Title: 3,7-Dimethyluric acid

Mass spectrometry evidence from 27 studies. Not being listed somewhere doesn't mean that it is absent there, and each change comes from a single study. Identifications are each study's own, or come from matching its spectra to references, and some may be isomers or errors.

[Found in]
blood plasma (Homo sapiens) | 11 studies
blood serum (Homo sapiens) | 7 studies
feces (Homo sapiens) | 5 studies
urine (Homo sapiens) | 4 studies
colostrum (Homo sapiens) | 1 study
saliva (Homo sapiens) | 1 study
meconium (Homo sapiens) | 1 study

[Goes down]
transplant recipients at acute GVHD onset vs healthy sibling donors [human EDTA blood plasma from adults in HLA-identical sibling stem cell transplant pairs]: 1.8x (n=26)